Title: Taurochenodeoxycholic acid 3-sulfate

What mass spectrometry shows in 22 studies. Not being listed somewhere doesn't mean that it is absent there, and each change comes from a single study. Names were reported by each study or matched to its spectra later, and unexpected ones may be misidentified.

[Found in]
- blood plasma (Homo sapiens)  9 studies
- blood serum (Homo sapiens)  7 studies
- urine (Homo sapiens)  2 studies
- feces (Homo sapiens)  2 studies
- meconium (Homo sapiens)  1 study
- pancreas (Homo sapiens)  1 study
- bile (Mus musculus)  1 study
- liver (Mus musculus)  1 study
- ileal contents (Rattus norvegicus)  1 study
- cecal content (Rattus norvegicus)  1 study